## Metabolites in oropharyngeal swabs from healthy children (positive-ion HILIC)

Healthy children under 16 had the posterior pharyngeal wall swabbed in the morning after a short fast. The swab extracts were profiled by hydrophilic-interaction liquid chromatography and tandem mass spectrometry in positive-ion mode. These samples served as controls in a study of influenza A pneumonia in children. The material mixes host epithelial cells and secretions with products of the oropharyngeal bacteria.

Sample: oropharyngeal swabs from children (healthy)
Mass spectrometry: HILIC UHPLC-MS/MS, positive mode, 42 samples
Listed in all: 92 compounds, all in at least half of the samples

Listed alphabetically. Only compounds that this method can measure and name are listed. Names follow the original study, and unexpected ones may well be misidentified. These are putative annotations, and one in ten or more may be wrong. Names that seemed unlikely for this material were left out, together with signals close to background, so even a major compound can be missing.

1-Methyladenosine
1-Methylnicotinamide
2-Aminobutyric acid
2-Methylbutyrylcarnitine
3-Hydroxyisovalerylcarnitine
4-Acetamidobutanoic acid
5'-Methylthioadenosine
Adenosine
alpha-Tocopherol
Arginine
Betaine
CAR 12:0
CAR 14:0
CAR 14:1
CAR 16:0
CAR 16:1
CAR 18:0
CAR 18:1
CAR 18:2
CAR 2:0
CAR 3:0
CAR 4:0
Carnitine
Cer 18:0;O2/16:0
Cer 18:1;O2/16:0
Cholesterol
Choline
Cytidine
Cytosine
Deoxycarnitine
GABA
Gly-Val
Glycerophosphocholine
Guanine
Guanosine
Histamine
Hypoxanthine
Ile-Phe
Ile-Val
LPC 14:0
LPC 15:0
LPC 16:0
LPC 16:1
LPC 18:1
LPC 18:2
LPC 20:4
LPE 16:0
LPE 16:1
LPE 18:2
LPE 20:4
LPE 22:6
Lysine
Methylimidazoleacetic acid
N-Acetylcadaverine
N-Acetylputrescine
N1-Methyl-2-pyridone-5-carboxamide
Nicotinamide
Nicotinic acid
Pantothenic acid
PC 14:0_16:0
PC 16:0_16:0
PC 16:0_22:6
PC 16:1_18:0
PC P-16:0/18:1
PE 16:0_16:1
PE 16:0_22:6
PE 18:0_22:6
PE P-16:0/22:6
PE P-18:0/22:4
PE P-18:0_22:6
PE P-18:1_22:4
Phytosphingosine
Pipecolic acid
PS 16:0_18:1
Pyridoxal
Pyridoxamine
Riboflavin
SM 18:1;O2/14:0
SM 18:1;O2/16:0
SM 18:1;O2/18:0
SM 18:1;O2/18:1
SM 18:1;O2/20:0
SM 18:1;O2/22:0
SM 18:1;O2/24:0
Sphinganine
Sphingosine
Taurine
Thiamine
trans-Urocanic acid
Trimethylamine N-oxide
Tyramine
Valine

Membrane lipids make up a large part of the list, including phosphatidylcholines, plasmalogen phosphatidylethanolamines, lysophospholipids and a series of sphingomyelins, as expected from shed epithelial cells. Sphingoid bases are present as well: sphinganine, sphingosine and phytosphingosine. So is a ladder of acylcarnitines running from acetyl- to long-chain species.